**Sterol and sphingolipid levels across thrombopoietin-driven megakaryocyte differentiation of mouse bone marrow cells**

Mouse bone marrow cells were cultured with thrombopoietin, and megakaryocytes were gradient-enriched after one, three and seven days. Over this period megakaryocytes enlarge, become polyploid and build an extensive internal membrane system before releasing proplatelets. A targeted LC-MS/MS panel measured sterols and sphingolipids, normalized to protein.

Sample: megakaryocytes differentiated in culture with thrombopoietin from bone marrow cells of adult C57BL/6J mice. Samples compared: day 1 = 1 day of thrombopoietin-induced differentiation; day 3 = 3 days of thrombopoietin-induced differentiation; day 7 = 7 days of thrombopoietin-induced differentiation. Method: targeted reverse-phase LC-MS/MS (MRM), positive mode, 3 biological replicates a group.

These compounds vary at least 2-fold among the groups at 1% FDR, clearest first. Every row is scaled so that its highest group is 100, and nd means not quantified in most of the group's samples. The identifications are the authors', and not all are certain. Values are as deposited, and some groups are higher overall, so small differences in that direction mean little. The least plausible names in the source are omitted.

| compound | day 1 | day 3 | day 7 |
| --- | --- | --- | --- |
| SPB 18:1;O2 | 16 | 100 | 81 |
| SPB 18:2;O2 | 8 | 77 | 100 |
| SM 18:0;O2/24:0 | 12 | 100 | 91 |
| SM 18:1;O2/20:0 | 21 | 100 | 72 |
| SPB 18:0;O2 | 19 | 100 | 92 |
| Cer 18:1;O2/24:2 | 63 | 100 | 22 |
| HexCer 18:1;O2/26:1 | 26 | 100 | 61 |
| Cer 18:1;O2/23:1 | 60 | 100 | 36 |
| Cer 18:0;O2/22:0 | 48 | 71 | 100 |

Free sphingoid bases (sphingosine, sphinganine and sphingadienine) are lowest on day 1 and reach their highest levels on day 3 or day 7. Two sphingomyelins, a very-long-chain hexosylceramide and ceramide 18:0;O2/22:0 follow a similar rise. In contrast, ceramides 18:1;O2/24:2 and 18:1;O2/23:1 peak on day 3 and fall below day-1 levels by day 7. The cell mix enriched on the gradient likely changes as maturation proceeds, so part of the shift may reflect changing culture composition.